Title: PC 38:2

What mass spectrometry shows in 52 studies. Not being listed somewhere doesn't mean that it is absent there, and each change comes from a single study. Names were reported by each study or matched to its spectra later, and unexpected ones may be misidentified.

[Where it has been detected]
- blood serum (Homo sapiens): 8 studies
- blood plasma (Homo sapiens): 7 studies
- liver (Mus musculus): 3 studies
- heart (Mus musculus): 3 studies
- colon contents (Mus musculus): 2 studies
- whole body (Anopheles coluzzii with Plasmodium falciparum): 1 study
- seed (Arabidopsis thaliana): 1 study
- wing (Bombyx mori): 1 study
- young adult (Caenorhabditis elegans): 1 study
- whole adult fly (Drosophila melanogaster): 1 study
- blood plasma (Gadus morhua): 1 study
- foreskin fibroblasts (Homo sapiens): 1 study
- Huh7 cells (Homo sapiens): 1 study
- neuroblastoma PDX-derived organoid cells (Homo sapiens): 1 study
- urine (Homo sapiens): 1 study
- breast milk (Homo sapiens): 1 study
- breast (Homo sapiens): 1 study
- colorectal cancer organoids (Homo sapiens): 1 study
- esophageal squamous cell carcinoma cells (Homo sapiens): 1 study
- OVCAR-8 cells (Homo sapiens): 1 study
- corpus callosum (Homo sapiens): 1 study
- gastrocnemius muscle (Mus musculus): 1 study
- BV-2 cells (Mus musculus): 1 study
- spleen B cells (Mus musculus): 1 study
- blood serum (Mus musculus): 1 study
- blood plasma (Mus musculus): 1 study
- tear fluid (Mus musculus): 1 study
- C2C12 cells (Mus musculus): 1 study
- colon contents (Mus musculus with Toxoplasma gondii): 1 study
- brown adipose tissue (Mus musculus): 1 study
- colon contents (Mus musculus with Trichinella spiralis): 1 study
- alveolar macrophages (Mus musculus): 1 study
- ovary (Mytilus edulis): 1 study
- testis (Mytilus edulis): 1 study
- leaf (Solanum lycopersicum): 1 study

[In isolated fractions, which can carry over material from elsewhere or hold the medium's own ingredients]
- retina, photoreceptor outer segments (Danio rerio): 1 study
- hepatocytes, lipid droplets (Mus musculus): 1 study

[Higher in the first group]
- mouse C2C12 cells; Scd1 knockout vs wild type, both differentiated with 10 µM oleic acid: 1.7x (n=3)
- human OVCAR-8 ovarian carcinoma cells; MMD re-expression vs empty vector, both in MMD knockout: 2x (n=3)

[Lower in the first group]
- lipid droplets isolated from hepatocytes of male C57BL/6 mice; fasted 14 h vs fed, ATGL knockout: 3.4x (n=3)
- liver of female mice fed a high-fat, high-fructose, cholesterol-rich diet; hepatocyte PGC-1α4 overexpression vs Alb-Cre control, females on MASLD diet: 2.2x (n=10)
- liver of male mice fed a high-fat, high-fructose, cholesterol-rich diet; hepatocyte PGC-1α4 overexpression vs Alb-Cre control, males on MASLD diet: 4.8x (n=11)